# Metabolites of whole 7-day-old zebrafish larvae kept on a normal light–dark cycle

Whole zebrafish larvae at 7 days post-fertilization were pooled in groups of thirty, snap-frozen and extracted with cold methanol, acetonitrile and water. The extracts were profiled by hydrophilic-interaction liquid chromatography with high-resolution mass spectrometry. These larvae were the controls in a study of developmental circadian disruption, and they were raised on an unshifted light–dark cycle throughout embryonic and early larval life.

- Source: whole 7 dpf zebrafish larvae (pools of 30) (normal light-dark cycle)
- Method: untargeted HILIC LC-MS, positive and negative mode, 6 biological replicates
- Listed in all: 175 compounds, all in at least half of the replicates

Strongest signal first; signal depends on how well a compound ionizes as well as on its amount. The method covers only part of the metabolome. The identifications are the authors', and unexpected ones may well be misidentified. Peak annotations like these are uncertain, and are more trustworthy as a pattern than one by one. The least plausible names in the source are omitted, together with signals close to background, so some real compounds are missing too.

| rank | compound |
| --- | --- |
| 1 | Creatine |
| 2 | PC 16:0_18:1 |
| 3 | Hypoxanthine |
| 4 | LPC 16:0 |
| 5 | Arginine |
| 6 | SM 34:1;O2 |
| 7 | PC 16:0_22:6 |
| 8 | Betaine |
| 9 | Leucine |
| 10 | Stearic acid |
| 11 | PC 16:0_16:0 |
| 12 | Glycerophosphocholine |
| 13 | Palmitic acid |
| 14 | Cholesterol sulfate |
| 15 | Docosahexaenoic acid |
| 16 | Phenylalanine |
| 17 | Lactic acid |
| 18 | Carnitine |
| 19 | Malic acid |
| 20 | N-Acetylaspartic acid |
| 21 | Proline |
| 22 | PE 38:6 |
| 23 | Inosine |
| 24 | CAR 2:0 |
| 25 | Phosphocholine |
| 26 | PE P-16:0/22:6 |
| 27 | CAR 16:0 |
| 28 | CAR 18:1 |
| 29 | LPC 18:1 |
| 30 | Taurine |
| 31 | PI 40:6 |
| 32 | Glutamine |
| 33 | Glutamic acid |
| 34 | ADMA |
| 35 | PI 38:5 |
| 36 | PS 18:0_22:6 |
| 37 | Uracil |
| 38 | Lysine |
| 39 | Histidine |
| 40 | Choline |
| 41 | Threonine |
| 42 | GABA |
| 43 | 3-Methyl-2-oxovaleric acid |
| 44 | N6,N6,N6-Trimethyllysine |
| 45 | Glycine |
| 46 | PS 38:6 |
| 47 | Pyroglutamic acid |
| 48 | Serine |
| 49 | Uridine |
| 50 | PE 36:1 |
| 51 | Methionine |
| 52 | CAR 4:0 |
| 53 | LPE 16:0 |
| 54 | Aspartic acid |
| 55 | Methionine sulfoxide |
| 56 | Pro-Ala |
| 57 | Allantoin |
| 58 | Cer 18:1;O2/16:0 |
| 59 | Xanthine |
| 60 | Tyrosine |
| 61 | Acetylcholine |
| 62 | Pantothenic acid |
| 63 | PC 18:1_18:1 |
| 64 | DOPA |
| 65 | Tryptophan |
| 66 | beta-Alanine |
| 67 | LPC 14:0 |
| 68 | Biopterin |
| 69 | 4-Guanidinobutanoic acid |
| 70 | Phosphate |
| 71 | FA 20:2 |
| 72 | Citrulline |
| 73 | Guanidoacetic acid |
| 74 | UDP-N-acetylglucosamine |
| 75 | 3-Methyl-2-oxobutanoic acid |
| 76 | Ala-Lys |
| 77 | PC 44:12 |
| 78 | Glycerophosphoethanolamine |
| 79 | 2-Hydroxybutyric acid |
| 80 | PC 40:7 |
| 81 | N-Acetylneuraminic acid |
| 82 | Glu-Arg |
| 83 | Glu-Lys |
| 84 | Argininosuccinic acid |
| 85 | Pseudouridine |
| 86 | Glyceric acid |
| 87 | Pro-Val |
| 88 | Phe-Gly |
| 89 | Val-Gln |
| 90 | N6-Acetyllysine |
| 91 | gamma-Glu-Glu |
| 92 | Deoxyinosine |
| 93 | PC 36:5 |
| 94 | Pro-Glu |
| 95 | Gly-Leu |
| 96 | Asparagine |
| 97 | Phe-Glu |
| 98 | Nicotinamide |
| 99 | Phosphoenolpyruvic acid |
| 100 | Gln-Thr |
| 101 | Pyruvic acid |
| 102 | Lys-Leu |
| 103 | Lys-Val |
| 104 | Asn-Thr |
| 105 | UMP |
| 106 | Lys-Pro |
| 107 | Asn-Val |
| 108 | Pro-Phe |
| 109 | Lys-Ala |
| 110 | myo-Inositol |
| 111 | Glu-Asp |
| 112 | dAMP |
| 113 | Asn-Lys |
| 114 | Pentadecanoic acid |
| 115 | LPE 18:2 |
| 116 | Pro-Pro |
| 117 | Adenosine |
| 118 | N-Acetylglutamic acid |
| 119 | Thr-Ser |
| 120 | Deoxycytidine |
| 121 | Glu-Val |
| 122 | Thr-Leu |
| 123 | UDP-glucose |
| 124 | Citric acid |
| 125 | dTMP |
| 126 | Succinic acid |
| 127 | Phosphoethanolamine |
| 128 | Myristic acid |
| 129 | 2-Hydroxyglutaric acid |
| 130 | Val-Thr |
| 131 | Adenine |
| 132 | 2-Aminoadipic acid |
| 133 | 3-Hydroxy-3-methylglutaric acid |
| 134 | Val-Ile |
| 135 | N-Acetylglucosamine 6-phosphate |
| 136 | Val-Phe |
| 137 | Ser-Ser |
| 138 | Thr-Glu |
| 139 | CMP-N-acetylneuraminic acid |
| 140 | Gln-Glu |
| 141 | gamma-Glu-Leu |
| 142 | Pro-Asp |
| 143 | Lys-Ser |
| 144 | Val-Val |
| 145 | Trimethylamine N-oxide |
| 146 | ADP |
| 147 | Thr-Lys |
| 148 | Gln-Tyr |
| 149 | Pro-Leu |
| 150 | Pro-Hyp |
| 151 | UDP-glucuronic acid |
| 152 | IMP |
| 153 | Glucose 6-phosphate |
| 154 | Ala-Thr |
| 155 | Glutathione disulfide |
| 156 | 2-Aminobutyric acid |
| 157 | Pro-Gln |
| 158 | CDP-choline |
| 159 | CAR 12:0 |
| 160 | Riboflavin |
| 161 | CDP-ethanolamine |
| 162 | Phe-Phe |
| 163 | Tyr-Glu |
| 164 | Thr-Thr |
| 165 | Carnosine |
| 166 | Pro-Tyr |
| 167 | Lys-Asp |
| 168 | Phe-Ser |
| 169 | 2-Deoxyribose 5-phosphate |
| 170 | Glu-Ser |
| 171 | gamma-Glu-Met |
| 172 | Val-Met |
| 173 | 5'-Methylthioadenosine |
| 174 | CAR 10:0 |
| 175 | Ser-Asp |

Creatine, a phosphagen store in fish muscle, heads the list together with phosphatidylcholines, lysophosphatidylcholine, the purine hypoxanthine and arginine. Docosahexaenoic acid appears free and in several phospholipids (PC 16:0_22:6, PE P-16:0/22:6, PS 18:0_22:6), and N-acetylaspartic acid is also prominent, consistent with a sample that includes brain and eyes. Because the whole body was extracted, every compound is an average over all tissues, and lipids are only partly captured by this hydrophilic-interaction method.